Virulent Pseudomonas syringae pv. maculicola ES4326 versus mock infiltration in Arabidopsis thaliana Col-0 local leaves

Col-0 rosette leaves were infiltrated either with virulent Pseudomonas syringae pv. maculicola ES4326 or with 10 mM MgCl2 buffer, and were harvested 48 hours later. This strain multiplies in Col-0 and causes disease. It produces coronatine, a toxin that mimics the jasmonate hormone JA-isoleucine and dampens salicylic acid defences. Infection of lower leaves with it also induces systemic acquired resistance in upper leaves.

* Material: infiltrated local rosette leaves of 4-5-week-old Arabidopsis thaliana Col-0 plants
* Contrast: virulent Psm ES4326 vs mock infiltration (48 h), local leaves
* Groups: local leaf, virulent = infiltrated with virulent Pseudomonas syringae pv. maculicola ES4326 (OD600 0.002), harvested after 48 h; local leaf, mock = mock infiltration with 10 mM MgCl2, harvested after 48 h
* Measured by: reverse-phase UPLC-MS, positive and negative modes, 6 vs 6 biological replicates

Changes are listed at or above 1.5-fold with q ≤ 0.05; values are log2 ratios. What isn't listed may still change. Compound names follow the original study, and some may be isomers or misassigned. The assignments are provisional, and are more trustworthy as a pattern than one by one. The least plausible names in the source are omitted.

Of 53 compounds compared, 18 were higher and 17 lower in “local leaf, virulent” than in “local leaf, mock”.

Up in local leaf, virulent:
* Gly-Leu | +4.5, q=7e-13
* 5-Methylthioribose | +4.3, q=2e-12
* Scopoletin | +3.2, q=7e-13
* Pantothenic acid | +2.8, q=4e-11
* LPC 18:1 | +2.2, q=2e-09
* Lysine | +2.0, q=1e-11
* Histidine | +1.9, q=7e-09
* Phenylalanine | +1.7, q=4e-10
* Ala-Pro | +1.7, q=3e-07
* Citric acid | +1.6, q=1e-08
* 12-OPDA | +1.5, q=9e-12
* Methionine | +1.4, q=4e-10
* 1-O-Indol-3-ylacetyl-beta-D-glucose | +1.3, q=3e-09
* LPC 16:0 | +1.3, q=4e-11
* 1-(Malonylamino)cyclopropanecarboxylic acid | +1.1, q=9e-10
* Gly-Pro | +0.8, q=2e-06
* Methionine sulfoxide | +0.8, q=7e-09
* Valine | +0.8, q=1e-06

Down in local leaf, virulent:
* DG 18:3_18:3 | -2.8, q=2e-10
* Glycerophosphocholine | -2.8, q=1e-14
* 1,2-Di-O-sinapoyl-beta-D-glucose | -2.1, q=1e-11
* Sinapic acid | -1.8, q=7e-13
* Glycerophosphoglycerol | -1.7, q=3e-08
* Ferulic acid | -1.4, q=3e-08
* Cytidine | -1.3, q=1e-11
* Arginine | -1.3, q=1e-11
* Glutamic acid | -0.9, q=4e-10
* 8-Methylsulfinyloctyl isothiocyanate | -0.9, q=6e-10
* Glutamine | -0.9, q=2e-09
* 4-Aminobenzoic acid | -0.9, q=0.0003
* Glucose 6-phosphate | -0.9, q=5e-10
* Aspartic acid | -0.8, q=6e-11
* Phytosphingosine | -0.8, q=4e-09
* Asparagine | -0.7, q=3e-09
* Nicotianamine | -0.6, q=7e-09

Lysine, histidine, phenylalanine, methionine and valine rise, along with the dipeptides Gly-Leu and Ala-Pro and with scopoletin, while arginine, glutamic acid, glutamine, aspartic acid and asparagine fall. Sinapic acid and its glucose ester 1,2-di-O-sinapoyl-beta-D-glucose, glycerophosphocholine and a diacylglycerol (DG 18:3_18:3) also fall. Bacteria multiply in these leaves, so part of the increase in compounds such as dipeptides or pantothenic acid may come from the pathogen and not the plant.